**LPA 18:1**

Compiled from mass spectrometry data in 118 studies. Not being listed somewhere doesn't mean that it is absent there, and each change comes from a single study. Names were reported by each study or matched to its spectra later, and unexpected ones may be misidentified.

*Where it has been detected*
blood serum (Homo sapiens) — 9 studies
blood serum (Mus musculus) — 9 studies
feces (Mus musculus) — 5 studies
feces (Homo sapiens) — 3 studies
heart (Mus musculus) — 3 studies
liver (Mus musculus) — 3 studies
blood plasma (Homo sapiens) — 2 studies
intestinal contents (Mus musculus) — 2 studies
cecal contents (Mus musculus) — 2 studies
grain (Oryza sativa) — 2 studies
longissimus dorsi muscle (Ovis aries) — 2 studies
blood serum (Rattus norvegicus) — 2 studies
blood serum (Sus scrofa) — 2 studies
salivary gland (Aedes aegypti) — 1 study
skin (Ahaetulla prasina) — 1 study
seed (Amaranthus caudatus) — 1 study
seed (Amaranthus cruentus) — 1 study
seed (Amaranthus hypochondriacus) — 1 study
root (Arabidopsis thaliana) — 1 study
mycelium (Aspergillus fumigatus) — 1 study
fruiting body (Auricularia heimuer) — 1 study
brain (Bombus terrestris) — 1 study
hemolymph (Bombus terrestris) — 1 study
jejunum (Bos grunniens) — 1 study
jejunum (Bos grunniens with Escherichia coli) — 1 study
jejunum (Bos grunniens with Escherichia coli with Pediococcus pentosaceus) — 1 study
colostrum (Bos taurus) — 1 study
leaf (Bougainvillea spectabilis) — 1 study
seed (Camellia weiningensis) — 1 study
cultured cells (Candida albicans) — 1 study
cultured cells (Candida glabrata) — 1 study
lung (Canis lupus familiaris) — 1 study
lung (Canis lupus familiaris with Toxocara canis) — 1 study
ovary (Capra hircus) — 1 study
leaf (Chimonobambusa quadrangularis) — 1 study
cultured cells (Chlorella) — 1 study
cultured cells (Chlorella sp.) — 1 study
plant-based burger (Cicer arietinum with Beta vulgaris with Daucus carota with Allium cepa with Allium sativum with Avena sativa with Manihot esculenta) — 1 study
hindgut (Cyprinus carpio) — 1 study
hindgut (Cyprinus carpio with Aeromonas hydrophila) — 1 study
intestinal contents (Cyprinus carpio) — 1 study
liver (Eleutheronema tetradactylum) — 1 study
epidermis (Epinephelus fuscoguttatus x Epinephelus lanceolatus) — 1 study
blood serum (Felis catus) — 1 study
blood serum (Gallus gallus) — 1 study
liver (Gallus gallus) — 1 study
HCCLM3 cells (Homo sapiens) — 1 study
NCI-H2452 cells (Homo sapiens) — 1 study
NCI-H28 cells (Homo sapiens) — 1 study
colon (Homo sapiens) — 1 study
saliva (Homo sapiens) — 1 study
breast milk (Homo sapiens) — 1 study
N/TERT-1 cells (Homo sapiens) — 1 study
A549 cells (Homo sapiens) — 1 study
A549 cells (Homo sapiens with Alphainfluenzavirus influenzae) — 1 study
corneal epithelial cells (Homo sapiens) — 1 study
corneal epithelial cells (Homo sapiens with Panax notoginseng) — 1 study
A2780/DDP cells (Homo sapiens) — 1 study
sputum (Homo sapiens) — 1 study
shoot (Lavandula angustifolia) — 1 study
bone marrow-derived dendritic cells (Mus musculus) — 1 study
blood plasma (Mus musculus) — 1 study
sperm (Mus musculus) — 1 study
gastrocnemius muscle (Mus musculus) — 1 study
colon contents (Mus musculus) — 1 study
colon (Mus musculus) — 1 study
medial prefrontal cortex (Mus musculus) — 1 study
4T1 tumor (Mus musculus) — 1 study
skin (Mus musculus) — 1 study
liver tumor (Mus musculus) — 1 study
colorectal tumor (Mus musculus) — 1 study
inner ear (Mus musculus) — 1 study
brown adipose tissue (Mus musculus) — 1 study
cultured cells (Mycolicibacterium smegmatis) — 1 study
leaf (Nicotiana tabacum with Bacillus velezensis) — 1 study
longissimus dorsi muscle (Oryctolagus cuniculus) — 1 study
rumen fluid (Ovis aries) — 1 study
root (Prunus mume with Prunus persica) — 1 study
root (Prunus mume) — 1 study
blood plasma (Rattus norvegicus) — 1 study
liver (Rattus norvegicus) — 1 study
esophagus (Rattus norvegicus) — 1 study
INS-1 cells (Rattus norvegicus) — 1 study
cultured cells (Saccharomyces cerevisiae) — 1 study
root (Sorghum bicolor) — 1 study
feces (Sus scrofa) — 1 study
sausage (Sus scrofa) — 1 study
liver (Sus scrofa) — 1 study
anther (Triticum aestivum with Fusarium graminearum) — 1 study
cultured cells (Yarrowia lipolytica) — 1 study
pasture forage (microbial community) — 1 study
enrichment culture (microbial community) — 1 study
compost (microbial community with Agaricus bisporus) — 1 study
fermented soybean (microbial community with Glycine max) — 1 study
hindgut (microbial community with Bombus terrestris) — 1 study

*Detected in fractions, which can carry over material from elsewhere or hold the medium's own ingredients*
duodenum, mucus (Camelus bactrianus) — 1 study
jejunum, mucus (Camelus bactrianus) — 1 study
ileum, mucus (Camelus bactrianus) — 1 study
glioblastoma stem cells, culture medium (Homo sapiens) — 1 study
glioblastoma stem cells, culture medium (Homo sapiens with Rattus norvegicus) — 1 study
Caco-2 cells, culture medium (Homo sapiens) — 1 study
brain organoids, culture medium (Rattus norvegicus) — 1 study

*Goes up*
Candida glabrata cells incubated in DMEM | ASN2 deletion vs wild type, both 3 h in DMEM | 2.6× (n=6)
black soybeans during Sojae Semen Praeparatum fermentation | day 5 pre-fermentation vs day 0 steamed beans | 93× (n=3)
haemolymph of adult Bombus terrestris worker bees | Lactobacillus apis supplementation (9 days) vs unsupplemented | 3.7× (n=6)

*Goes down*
human A549 lung adenocarcinoma cells | influenza A H1N1 (WSN) infection vs mock | 3.2× (n=6)
anthers of Triticum aestivum plants at flowering | Fusarium graminearum co-culture 24 h vs 0 h | 2.5× (n=3)
intestinal contents of male C57BL/6J mice | 12 h fasting vs ad libitum feeding | 6.5× (n=5)